## Metabolites of the mid-brain segment including basal ganglia in vehicle-treated 21-day-old C57BL/6 mice [1-262 of 788]

These young C57BL/6 mice served as controls in a study of environmental manganese exposure. From postnatal day 1 they received a daily oral dose of vehicle (water sweetened with stevia) by pipette. At postnatal day 21 they were euthanized with carbon dioxide, and a block from the middle of one brain hemisphere that includes the basal ganglia was flash-frozen and profiled by untargeted LC-MS/MS.

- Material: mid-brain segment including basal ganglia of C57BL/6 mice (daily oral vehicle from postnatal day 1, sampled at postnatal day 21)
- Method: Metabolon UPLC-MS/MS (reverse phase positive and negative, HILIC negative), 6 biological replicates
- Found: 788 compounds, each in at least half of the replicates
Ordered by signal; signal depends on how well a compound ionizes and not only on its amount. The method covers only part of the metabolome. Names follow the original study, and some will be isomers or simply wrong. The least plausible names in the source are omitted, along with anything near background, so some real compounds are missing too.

- Creatine
- Glutamic acid
- Glutamine
- Stearic acid
- Palmitic acid
- Oleic acid or Vaccenic acid
- Arachidonic acid
- Aspartic acid
- GABA
- N-Acetylaspartic acid
- Lactic acid
- Malic acid
- Arginine
- Choline
- Proline
- Leucine
- Phenylalanine
- PC 16:0_18:1
- Lysine
- Phosphocholine
- Isoleucine
- Threonic acid
- Methionine
- Nicotinamide
- Alanine
- PC 18:0_18:1
- Inosine
- Threonine
- Docosahexaenoic acid
- 5-Aminovaleric acid betaine
- Valine
- Carnitine
- myo-Inositol
- Taurine
- PC 16:0_16:0
- Serine
- PC 16:0_20:4
- PC 16:0_18:0
- PC 16:0_22:6
- Methyl phosphate
- PC 18:0_20:4
- FA 20:1
- CAR 2:0
- Ascorbic acid
- Glycine
- Tryptophan
- Phosphate
- Betaine
- PC 16:0_16:1 (tentative)
- FA 22:4
- Hypoxanthine
- Creatinine
- Citric acid
- Linoleic acid
- PS 18:0_22:6 (tentative)
- Tyrosine
- Xanthine
- Carnosine
- Cer 18:1;O2/18:0 (tentative)
- MG 16:0
- N-Acetylaspartylglutamic acid
- Palmitoleic acid
- Asparagine
- Glycerophosphocholine
- LPC 16:0
- PC 16:0_18:2
- Pantothenic acid
- Pyroglutamic acid
- Deoxycarnitine
- SM 18:1;O2/18:0
- PC 18:1_18:1
- PE 18:0_20:4
- Succinic acid
- PC 18:0_22:6
- FA 20:3
- Cholesterol
- FA 22:1
- Glutathione disulfide
- 3-Hydroxy-3-methylglutaric acid
- Uridine
- Spermidine
- PS 18:0_18:1
- Erythronic acid (tentative)
- PC 14:0_16:0
- 4-Guanidinobutanoic acid
- Adenosine
- Glutathione
- Cer 18:2;O2/18:0 (tentative)
- Trigonelline
- PC 18:1_22:6 (tentative)
- PE P-18:0/22:6 (tentative)
- N6,N6,N6-Trimethyllysine
- Myristic acid
- LPE 22:6 (tentative)
- Adenine
- Cystathionine
- Arachidic acid
- trans-4-Hydroxyproline
- PC 16:0_20:3 (tentative)
- PE P-16:0/22:6 (tentative)
- LPI 18:0
- FA 20:2
- Pipecolic acid
- Cysteine
- PC 17:0_18:1 (tentative)
- HexCer 18:1;O2/18:0
- LPC 18:0
- SM 38:1;O2 (tentative)
- Histidine
- PS 18:1_18:1
- MG 18:1
- beta-Alanine
- Citrulline
- Guanosine
- Fumaric acid
- Urea
- Dehydroascorbic acid
- PE 16:0_22:6 (tentative)
- PI 18:0_20:4
- PC 18:0_22:4 (tentative)
- PE 18:0_22:6 (tentative)
- SM 18:1;O2/24:1 or SM 18:2;O2/24:0 (tentative)
- AMP
- PE 18:1_18:1
- LPC 18:1
- PE P-18:0/20:4 (tentative)
- PC 18:1_20:1 (tentative)
- PE 18:0_18:1
- 1-Methyl-4-imidazoleacetic acid
- PE P-18:0/18:1
- CAR 16:0
- PS 18:0_22:4 (tentative)
- Ornithine
- LPE 20:4 (tentative)
- Cytidine
- HexCer 18:1;O2/24:1;OH (tentative)
- PE 18:1_20:4 (tentative)
- Cysteine-glutathione disulfide
- Phosphoethanolamine
- PE 16:0_18:1
- gamma-Glu-Glu
- Guanidoacetic acid
- FA 22:5
- PE P-16:0/20:4 (tentative)
- SM 18:1;O2/18:1 or SM 18:2;O2/18:0
- Acetylcholine
- Mead acid
- Stachydrine
- Heptadecanoic acid
- N-Acetylmethionine
- PE P-16:0/18:1 (tentative)
- N-Acetylglutamic acid
- CAR 18:1
- CAR 18:0
- Uracil
- Oleoyl ethanolamide
- Glyceric acid
- PS 16:0_18:1
- CAR 20:4
- Pro-Gly
- PS 18:0_20:4
- ADMA or SDMA
- Glycerol 3-phosphate
- PC 18:0_20:3 (tentative)
- PE 16:0_20:4 (tentative)
- LPE 18:0
- beta-Citrylglutamic acid
- 1-Methylhistamine
- PC 16:0_20:5 (tentative)
- PE P-18:1/22:6 (tentative)
- PC O-16:0/18:0 (tentative)
- LPE 18:1
- PE 18:0_22:4 (tentative)
- SM 36:0;O2 (tentative)
- PC O-16:0/16:0 (tentative)
- Ribose 1-phosphate
- Pyridoxal
- SM 34:1;O2
- Methylmalonic acid; seen in 5 of 6
- Spermine
- 5'-Methylthioadenosine
- PE P-18:1/18:1 (tentative)
- SM 18:1;O2/22:0 (tentative)
- N-Acetylglutamine
- N6-Methyllysine
- N-Monomethylarginine
- PE 18:1_22:6 (tentative)
- Hypotaurine
- N-Acetylserine
- PC 15:0_16:0 (tentative)
- Aconitic acid
- Homocarnosine
- 4-(Methylamino)butanoic acid
- Sulfate (tentative)
- PC 18:0_22:5 (tentative)
- gamma-Glu-Gln
- 3-Hydroxyisovalerylcarnitine
- Palmitoylethanolamide
- LPI 16:0
- PC 18:2_22:6 (tentative)
- Argininosuccinic acid
- N-Acetylneuraminic acid
- GMP
- CMP
- PC 18:2_20:4 (tentative)
- Sphingosine
- Pentadecanoic acid
- Pro-Pro
- PC 18:0_18:0
- N-Acetylarginine
- PS 18:0_20:3 (tentative)
- LPC 22:6 (tentative)
- Cer 38:1;O2 (tentative)
- Argininic acid (tentative)
- PI 18:1_20:4 (tentative)
- 3-Aminoisobutyric acid; seen in 4 of 6
- PI 16:0_20:4 (tentative)
- PE 16:0_18:0 (tentative); seen in 5 of 6
- EPA
- Lauric acid
- PG 16:0_18:1
- Malonic acid
- LPI 20:4 (tentative)
- LPG 18:1 (tentative)
- SM 18:1;O2/24:0
- DG 18:0_20:4 (tentative)
- Ala-Lys
- FA 22:2
- CAR 14:0
- PS 18:0_22:5 (tentative)
- Hexose diphosphate
- SM 42:3;O2 (tentative)
- Glycerophosphoethanolamine
- C-Glycosyltryptophan
- FA 17:1
- Ergothioneine
- Dimethylglycine
- 4-Hydroxyphenyllactic acid
- gamma-Glu-Gly
- Pro-Ala
- LPE 16:0
- Glucose
- LPE 18:1 (tentative)
- MG 20:4
- PC P-16:0/16:0 (tentative)
- SM 18:1;O2/22:1 or SM 18:2;O2/22:0 or SM 16:1;O2/24:1 (tentative)
- 1-Methyladenosine
- 2,4-Dihydroxybutanoic acid
- S-Adenosylmethionine
- 3-Methylhistidine
- CAR 3:0
- Fructose 6-phosphate
- HexCer 18:1;O2/22:1 (tentative)
- CAR 4:0;OH
- Lyxonic acid
- HexCer 18:1;O2/20:0 (tentative)
- Sedoheptulose 7-phosphate
- PC 18:1_20:3 (tentative)
- 2-Hydroxystearic acid
- LPC 16:0 (tentative)
- Galactonic acid
- PE 18:0_22:5 (tentative)

Creatine, glutamate and glutamine lead the list, with GABA, aspartate and N-acetylaspartate close behind, a combination characteristic of neural tissue. Free fatty acids such as stearic, palmitic and arachidonic acid also rank high, and part of this can come from phospholipid breakdown between death and freezing.